Positive-mode leaf metabolite profiles of two Kandelia obovata populations through a simulated cold wave

Seedlings of the mangrove Kandelia obovata from a southern (Fujian) and a northern (Zhejiang) population were grown side by side, then cooled stepwise through 8, 4 and 0 °C to a freezing -4 °C. They were then allowed to recover at 0 and 4 °C, with the second mature leaf sampled at each stage. 12-OPDA is a precursor of the stress hormone jasmonic acid, and GABA is a non-protein amino acid that often accumulates in stressed plants.

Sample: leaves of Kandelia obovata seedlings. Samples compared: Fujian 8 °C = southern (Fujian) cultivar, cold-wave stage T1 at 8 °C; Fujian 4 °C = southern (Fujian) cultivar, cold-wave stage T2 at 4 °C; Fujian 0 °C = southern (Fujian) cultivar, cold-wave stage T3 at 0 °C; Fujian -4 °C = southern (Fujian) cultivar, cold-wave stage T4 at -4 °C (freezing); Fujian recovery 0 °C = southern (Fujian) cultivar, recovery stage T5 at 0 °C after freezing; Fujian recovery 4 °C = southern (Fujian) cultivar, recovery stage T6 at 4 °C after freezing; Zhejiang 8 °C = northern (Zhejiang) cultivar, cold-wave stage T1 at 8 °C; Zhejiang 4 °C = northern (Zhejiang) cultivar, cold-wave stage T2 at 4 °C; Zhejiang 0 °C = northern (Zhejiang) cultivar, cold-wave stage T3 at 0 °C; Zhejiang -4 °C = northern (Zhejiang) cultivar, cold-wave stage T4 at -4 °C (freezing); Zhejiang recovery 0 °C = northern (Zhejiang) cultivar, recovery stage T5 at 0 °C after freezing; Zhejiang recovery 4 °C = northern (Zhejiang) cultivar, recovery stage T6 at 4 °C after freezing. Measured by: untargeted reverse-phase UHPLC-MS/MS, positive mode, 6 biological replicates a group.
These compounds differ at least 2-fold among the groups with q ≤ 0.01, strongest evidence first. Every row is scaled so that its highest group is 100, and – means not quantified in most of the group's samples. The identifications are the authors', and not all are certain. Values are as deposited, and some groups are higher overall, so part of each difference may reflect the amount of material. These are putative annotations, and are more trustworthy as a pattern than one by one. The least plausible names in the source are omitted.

Compound,Fujian 8 °C,Fujian 4 °C,Fujian 0 °C,Fujian -4 °C,Fujian recovery 0 °C,Fujian recovery 4 °C,Zhejiang 8 °C,Zhejiang 4 °C,Zhejiang 0 °C,Zhejiang -4 °C,Zhejiang recovery 0 °C,Zhejiang recovery 4 °C
Aspartic acid,51,44,20,10,14,19,100,75,8,2,2,<1
LPE 18:3,1,2,2,3,8,4,<1,2,2,30,53,100
LPC 18:2,3,4,4,5,6,4,2,4,4,21,56,100
LPE 18:2,2,3,3,6,9,4,2,3,5,36,58,100
LPE 16:0,3,5,6,8,12,4,2,4,6,49,55,100
Glutamic acid,80,89,33,29,21,23,100,94,39,8,5,4
"9,12,13-TriHOME",6,7,10,11,10,13,8,12,12,31,43,100
GABA,6,14,55,56,63,59,20,32,60,100,78,81
12-OPDA,10,10,15,11,13,21,14,18,14,74,88,100
S-Adenosylhomocysteine,17,29,38,39,33,26,22,30,40,100,89,70
Pyroglutamic acid,70,95,49,100,73,69,30,31,39,31,30,35
Arginine,19,26,74,71,31,48,34,64,51,92,100,82
Riboflavin,47,47,59,39,38,35,69,58,62,59,80,100
Methionine sulfoxide,32,59,98,100,60,39,73,90,91,46,42,30
Tyr-Val,44,34,49,27,57,57,56,69,53,91,75,100

In Zhejiang leaves, 12-OPDA and several lysophospholipids (LPE and LPC 18:2) climb steeply from the freezing stage through recovery. In Fujian leaves they stay comparatively low, with 12-OPDA never above about a fifth of its maximum. GABA rises with cooling in both populations, while aspartic and glutamic acid decline.